## Cer 18:2;O2/24:0

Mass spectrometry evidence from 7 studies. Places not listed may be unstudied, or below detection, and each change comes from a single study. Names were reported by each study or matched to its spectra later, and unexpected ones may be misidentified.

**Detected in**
- blood serum (Homo sapiens) | 2 studies
- blood plasma (Homo sapiens) | 1 study
- skin (Mus musculus) | 1 study
- milk (Mus musculus) | 1 study
- heart (Mus musculus) | 1 study
- bone marrow-derived megakaryocytes (Mus musculus) | 1 study

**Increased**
- day 7 vs day 1 of megakaryocyte differentiation, in megakaryocytes differentiated in culture with thrombopoietin from bone marrow cells of adult C57BL/6J mice: 1.8-fold (n=3)